## Metabolites in stems and leaves of unstressed lavender (Lavandula angustifolia) seedlings, negative-ion LC-MS

Aboveground stems and leaves were cut from lavender seedlings grown for 80 days and then kept at 25 °C in a climate chamber. These plants were the controls, sampled alongside seedlings given 1 to 5 hours of heat stress at 38 °C. Extracts were profiled by untargeted reverse-phase LC-MS in negative ion mode, which favours acids, phenolics and anionic lipids.

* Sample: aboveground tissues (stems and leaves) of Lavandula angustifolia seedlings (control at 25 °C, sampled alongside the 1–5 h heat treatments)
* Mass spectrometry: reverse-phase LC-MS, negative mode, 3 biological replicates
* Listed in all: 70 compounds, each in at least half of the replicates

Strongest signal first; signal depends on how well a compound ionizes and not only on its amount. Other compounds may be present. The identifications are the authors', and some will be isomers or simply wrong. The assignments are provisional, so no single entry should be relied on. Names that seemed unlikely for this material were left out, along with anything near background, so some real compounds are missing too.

1. Caffeic acid O-glucoside
2. 5-Dehydroshikimic acid or Shikimic acid
3. Glutathione disulfide
4. Fumaric acid
5. Isocitric acid
6. 4-Hydroxycinnamic acid
7. 12-OPDA
8. LPG 16:1
9. LPI 18:3
10. Malic acid
11. LPG 16:0
12. DGDG 18:3_18:3
13. Fructose
14. Ferulic acid
15. Luteolin 7-glucuronide
16. Succinic acid
17. MGDG 18:3_18:3
18. SQDG 18:3_18:3
19. Abscisic acid
20. Salvianolic acid A
21. DGDG 16:0_18:3
22. Uridine
23. LPA 18:1
24. Aspartic acid
25. LPA 18:2
26. LPE 18:2
27. MGDG 16:0_18:3
28. PA 18:3_18:3
29. Gluconic acid
30. DGDG 18:2_18:3
31. 1-O-Sinapoyl-beta-D-glucose
32. MGDG 18:2_18:3
33. 13-HOTrE
34. Guanosine
35. LPA 16:0
36. Glyceric acid
37. DGDG 18:0_18:3
38. Pheophorbide A
39. UDP-galactose
40. DGDG 16:0_18:2
41. PE 18:2_18:3
42. LPI 18:2
43. LPG 18:2
44. Jasmonic acid
45. 2-Isopropylmalic acid
46. DGDG 16:1_18:3
47. LPC 18:2
48. Serine
49. Maltose
50. LPI 18:1
51. LPI 16:0
52. 2-Oxoglutaric acid
53. Quinic acid
54. LPC 18:1
55. GABA
56. DGDG 18:1_18:3
57. MGDG 18:1_18:3
58. LPA 18:0
59. Abscisic acid glucose ester
60. LPC 18:3
61. Ascorbic acid
62. NAD+
63. LPC 16:0
64. PC 16:0_18:3
65. LPE 16:0
66. 3-Dehydroshikimic acid
67. DGDG 16:0_16:1
68. UDP-N-acetylglucosamine
69. Leucosceptoside A
70. Inosine

Caffeic acid glucoside leads the list. Other phenylpropanoids include 4-hydroxycinnamic and ferulic acids and the Lamiaceae-type phenylpropanoid esters salvianolic acid A and leucosceptoside A. TCA-cycle acids (fumaric, isocitric, malic, succinic) are prominent, and chloroplast membrane lipids (MGDG, DGDG and SQDG, mostly carrying 18:3 chains) mark it as photosynthetic tissue. The jasmonate-pathway oxylipins 12-OPDA and jasmonic acid are also detected in these unstressed shoots.